Negative-ion metabolite profile of wild-type and FaCMT3 mutant strawberry fruit at white and full red stages

Cultivated strawberry 'Benihoppe' fruit was compared across three groups: wild-type fruit at the full red stage, FaCMT3 mutant fruit at full red, and mutant fruit at the white, unripe stage. FaCMT3 is a chromomethylase responsible for CHG DNA methylation. Two or three independent mutant lines were combined within each mutant group. Metabolites were measured by reverse-phase UPLC-QTOF MS in negative-ion mode.

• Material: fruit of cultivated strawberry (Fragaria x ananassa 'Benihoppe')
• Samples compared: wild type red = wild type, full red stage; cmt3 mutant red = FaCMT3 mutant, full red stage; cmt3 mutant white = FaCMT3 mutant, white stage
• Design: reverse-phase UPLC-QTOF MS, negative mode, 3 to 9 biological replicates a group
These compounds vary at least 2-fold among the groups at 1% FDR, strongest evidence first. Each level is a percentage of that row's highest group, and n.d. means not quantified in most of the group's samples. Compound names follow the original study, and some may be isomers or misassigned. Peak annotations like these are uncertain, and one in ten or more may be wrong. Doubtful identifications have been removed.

• Afzelechin — wild type red = 100, cmt3 mutant red = 84, cmt3 mutant white = 1
• Coumaric acid 4-O-glucoside — wild type red = 100, cmt3 mutant red = 93, cmt3 mutant white = 3
• Ellagic acid — wild type red = 8, cmt3 mutant red = 12, cmt3 mutant white = 100
• Caffeoylquinic acid — wild type red = 9, cmt3 mutant red = 12, cmt3 mutant white = 100
• Catechin — wild type red = 82, cmt3 mutant red = 5, cmt3 mutant white = 100
• 1-O-Cinnamoyl-beta-D-glucose — wild type red = 100, cmt3 mutant red = 60, cmt3 mutant white = 10
• Isoquercitrin — wild type red = 15, cmt3 mutant red = 11, cmt3 mutant white = 100
• Quercetin 3-O-glucuronide — wild type red = 20, cmt3 mutant red = 12, cmt3 mutant white = 100
• Kaempferol — wild type red = 51, cmt3 mutant red = 100, cmt3 mutant white = 18
• Caffeic acid — wild type red = 22, cmt3 mutant red = 100, cmt3 mutant white = 11
• Epicatechin — wild type red = 20, cmt3 mutant red = 10, cmt3 mutant white = 100
• 9-HODE — wild type red = 47, cmt3 mutant red = 100, cmt3 mutant white = 27
• LPC 18:1 — wild type red = 83, cmt3 mutant red = 100, cmt3 mutant white = 21
• Serine — wild type red = 58, cmt3 mutant red = 100, cmt3 mutant white = 21
• Pantothenic acid — wild type red = 25, cmt3 mutant red = 32, cmt3 mutant white = 100
• Quinic acid — wild type red = 19, cmt3 mutant red = 37, cmt3 mutant white = 100
• Abscisic acid — wild type red = 68, cmt3 mutant red = 100, cmt3 mutant white = 23
• Phenylalanine — wild type red = 32, cmt3 mutant red = 30, cmt3 mutant white = 100
• Asparagine — wild type red = 21, cmt3 mutant red = 52, cmt3 mutant white = 100
• Tiliroside — wild type red = 100, cmt3 mutant red = 20, cmt3 mutant white = 60
• PE 36:3 — wild type red = 100, cmt3 mutant red = 47, cmt3 mutant white = 22
• LPC 18:2 — wild type red = 96, cmt3 mutant red = 100, cmt3 mutant white = 37
• Coumaroyl hexoside — wild type red = 100, cmt3 mutant red = 79, cmt3 mutant white = 19
• Pyroglutamic acid — wild type red = 15, cmt3 mutant red = 100, cmt3 mutant white = 64
• Kaempferol 3-O-rutinoside — wild type red = 71, cmt3 mutant red = 100, cmt3 mutant white = 37
• Euscaphic acid — wild type red = 25, cmt3 mutant red = 100, cmt3 mutant white = 62
• Glutamine — wild type red = 16, cmt3 mutant red = 100, cmt3 mutant white = 23
• Glucose 1-phosphate — wild type red = 31, cmt3 mutant red = 68, cmt3 mutant white = 100
• 9-HOTrE — wild type red = 43, cmt3 mutant red = 100, cmt3 mutant white = 73
• LPE 18:1 — wild type red = 100, cmt3 mutant red = 81, cmt3 mutant white = 39
• Glucose — wild type red = 100, cmt3 mutant red = 82, cmt3 mutant white = 44
• LPC 16:0 — wild type red = 100, cmt3 mutant red = 88, cmt3 mutant white = 40
• LPE 18:2 — wild type red = 100, cmt3 mutant red = 83, cmt3 mutant white = 45
• PE 36:4 — wild type red = 100, cmt3 mutant red = 54, cmt3 mutant white = 33

Flavan-3-ols (epicatechin), ellagic acid, quercetin glycosides and caffeoylquinic acid peak in white fruit. Afzelechin, p-coumaric acid glucoside and 1-O-cinnamoyl-beta-D-glucose peak in red fruit, in line with known changes during strawberry ripening. Wild-type white fruit was not included, and the white and red mutant groups come from partly different lines.